Title: Positive-mode metabolites across human plasma, whole blood and red blood cells during a 58-hour fast

Healthy young volunteers fasted for 58 hours and gave venous blood at 10, 34 and 58 hours. Each draw was split into whole blood, plasma, and red blood cells separated by gentle centrifugation, and every part was quenched at once in cold methanol. Identified polar compounds were measured by hydrophilic interaction LC-MS in positive ion mode, so the profile reflects both the blood compartment and the length of the fast.

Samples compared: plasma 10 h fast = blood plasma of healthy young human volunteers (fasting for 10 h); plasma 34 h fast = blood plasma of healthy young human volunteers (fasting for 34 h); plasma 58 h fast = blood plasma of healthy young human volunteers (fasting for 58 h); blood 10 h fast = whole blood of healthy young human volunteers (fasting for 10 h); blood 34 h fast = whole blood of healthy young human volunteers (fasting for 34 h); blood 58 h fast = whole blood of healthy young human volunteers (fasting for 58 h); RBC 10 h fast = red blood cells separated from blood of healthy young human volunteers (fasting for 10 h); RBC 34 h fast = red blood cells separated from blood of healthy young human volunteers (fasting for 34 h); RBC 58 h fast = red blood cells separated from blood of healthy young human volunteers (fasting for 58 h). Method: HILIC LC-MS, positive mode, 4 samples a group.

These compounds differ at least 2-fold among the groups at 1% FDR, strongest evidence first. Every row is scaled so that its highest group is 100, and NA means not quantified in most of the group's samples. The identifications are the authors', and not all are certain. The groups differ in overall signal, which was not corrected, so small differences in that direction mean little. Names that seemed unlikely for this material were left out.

Name	plasma 10 h fast	plasma 34 h fast	plasma 58 h fast	blood 10 h fast	blood 34 h fast	blood 58 h fast	RBC 10 h fast	RBC 34 h fast	RBC 58 h fast
S-Adenosylhomocysteine	2	2	3	64	81	56	83	100	94
S-Adenosylmethionine	6	6	8	80	86	67	75	82	100
CAR 3:0	10	9	10	56	58	59	75	83	100
N-Acetylglucosamine	9	13	9	56	60	60	68	84	100
3-Carboxypropyl trimethylammonium	13	14	15	46	53	61	72	80	100
Trimethyllysine	15	13	14	59	65	49	69	82	100
Hercynine	7	6	3	49	59	52	94	84	100
N-Acetylcarnosine	10	28	55	42	63	93	74	82	100
Hypaphorine	7	7	8	56	63	48	65	81	100
CAR 8:0	10	93	100	6	64	42	7	33	33
CAR 12:0	15	73	100	13	50	55	9	30	44
CAR 14:0	10	65	100	9	43	53	7	25	39
CAR 10:0	20	97	100	14	60	44	7	33	33
Cytidine	36	45	38	55	100	92	49	88	95
N-Acetylarginine	100	88	75	41	40	39	31	31	28
Kynurenine	100	96	82	67	77	48	40	48	46
CAR 6:0	32	87	100	38	78	66	32	52	56

S-Adenosylmethionine, S-adenosylhomocysteine, hercynine and several methylated amines are low in plasma and high in whole blood and red cells, marking them as cell-associated. Medium- and long-chain acylcarnitines (C8 to C14) peak in plasma at 58 hours, consistent with fatty acid mobilisation during fasting. N-Acetylarginine and kynurenine are highest in plasma.